**Metabolites identified in feces of people with active ulcerative colitis (negative-ion LC-MS)**

Stool was collected from patients with mild-to-moderate active ulcerative colitis. They were treated with mesalazine (5-aminosalicylic acid, an anti-inflammatory drug that acts on the colon lining), either alone or together with the spore-forming probiotic Bacillus licheniformis. Frozen stool was extracted with cold methanol and profiled by untargeted reversed-phase liquid chromatography–mass spectrometry in negative ion mode. This list pools the compounds named across both treatment groups.

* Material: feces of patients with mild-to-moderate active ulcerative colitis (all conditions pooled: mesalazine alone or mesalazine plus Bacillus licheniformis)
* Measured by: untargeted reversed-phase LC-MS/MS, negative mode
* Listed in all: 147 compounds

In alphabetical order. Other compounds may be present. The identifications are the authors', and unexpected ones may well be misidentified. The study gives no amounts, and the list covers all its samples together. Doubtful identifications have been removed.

1-Methyluric acid; 1-Methylxanthine; 10-Hydroxystearic acid; 12,13-DiHOME; 2-Hydroxy-3-methylbutyric acid; 2-Hydroxyglutaric acid; 2-Oxoglutaric acid; 3-Hydroxy-3-methylglutaric acid; 3-Methylhistidine; 3-Oxocholic acid; 5-Aminopentanamide; 5-Methylthioribose; 5-Methyluridine; 7-Ketodeoxycholic acid; 9,10,13-TriHOME; 9,10-DiHOME; Acetaminophen; Acetaminophen sulfate; Acetylglycine; Adipic acid; Ala-Ala; Ala-Gln; Ala-Glu; Ala-Leu; Ala-Phe; Ala-Pro; Ala-Thr; Ala-Tyr; Ala-Val.
Allantoin; AMP; Arg-Ser; Asn-Asp; Asn-Gly; Asn-Lys; Asn-Val; Asp-Tyr; Aspartic acid; Azelaic acid; Caffeic acid; Citric acid; Citrulline; Cytidine; dCMP; Deoxycholic acid 3-sulfate; Deoxycytidine; Deoxyguanosine; Deoxyuridine; Dihydrocaffeic acid; Dihydroferulic acid; Dodecanedioic acid; dTMP; dUMP; gamma-Glu-Gln; Gluconic acid; Glucose 6-phosphate; Glutamic acid; Gly-Gly.
Gly-Leu; Gly-Phe; Gly-Thr; Gly-Tyr; Gly-Val; Glycerophosphoethanolamine; Glycerophosphoglycerol; Glycerophosphoinositol; Glycerophosphoric acid; Glycochenodeoxycholic acid; Glycocholic acid; GMP; Guanosine; Heptadecanoic acid; His-Gly; His-Trp; Hypoxanthine; Ile-Leu; Indole-3-carboxaldehyde; Indolelactic acid; Inosine; Isocitric acid; Ketoleucine; Leu-Ala; LPE 16:0; LPE 18:0; LPE 18:1; Lysine; Malic acid.
Myristic acid; N-Acetylasparagine; N-Acetylaspartic acid; N-Acetylglutamic acid; N-Acetylmethionine; N-Acetylneuraminic acid; N-Acetylphenylalanine; N-Acetyltryptophan; N-Acetyltyrosine; N-Acetylvaline; O-Desmethylangolensin; Orotic acid; p-Cresol sulfate; Pentadecanoic acid; Phe-Asn; Phe-Asp; Phe-Lys; Phe-Ser; Phe-Val; Phenylacetylglutamine; Pimelic acid; Pro-Asp; Pro-Tyr; Pseudouridine; Pyroglutamic acid; Quinic acid; Ribose 5-phosphate; Saccharopine; Sebacic acid.
Sedoheptulose 7-phosphate; Ser-Gly; Ser-Trp; Serine; Shikimic acid; Suberic acid; Succinic acid; Tartaric acid; Taurine; Taurocholic acid; Taurolithocholic acid; Tetradecanedioic acid; Thr-His; Thr-Leu; Thr-Phe; Thr-Ser; Threonic acid; Trehalose; Trp-Ile; Tyr-Asn; Tyr-Tyr; Uric acid; Val-Asn; Val-Gln; Val-Glu; Val-Gly; Val-His; Val-Tyr; Xanthine.
Xanthosine; Xylitol.

Many entries are products of gut bacteria rather than of the host. Examples include the secondary and oxidized bile acids (7-ketodeoxycholic acid, 3-oxocholic acid, deoxycholic acid 3-sulfate), p-cresol sulfate, phenylacetylglutamine, indolelactic acid and the soy isoflavone metabolite O-desmethylangolensin. Short dipeptides are numerous, consistent with protein digestion in the gut lumen, while acetaminophen and its sulfate conjugate reflect medication taken by the patients.